**4-Amino-5-aminomethyl-2-methylpyrimidine**

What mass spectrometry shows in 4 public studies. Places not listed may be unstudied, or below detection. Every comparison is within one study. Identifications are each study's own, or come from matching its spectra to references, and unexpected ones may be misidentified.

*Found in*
  cultured cells (Chaetoceros affinis) [1 study]
  cultured cells (Gephyrocapsa oceanica) [1 study]

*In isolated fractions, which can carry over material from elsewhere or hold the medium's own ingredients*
  coral reef seawater, dissolved organic matter (microbial community) [2 studies]
  seawater, dissolved fraction (microbial community) [1 study]
  sponge-associated seawater, dissolved organic matter (microbial community with Ircinia strobilina) [1 study]
  sponge-associated seawater, dissolved organic matter (microbial community with Niphates digitalis) [1 study]
  sponge-associated seawater, dissolved organic matter (microbial community with Verongula rigida) [1 study]

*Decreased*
  nitrogen stress vs nutrient replete — cultured cells of the coccolithophore Gephyrocapsa oceanica RCC1303 — 2.2x (n=3)
  phosphorus stress vs nutrient replete — cultured cells of the coccolithophore Gephyrocapsa oceanica RCC1303 — 2.9x (n=3)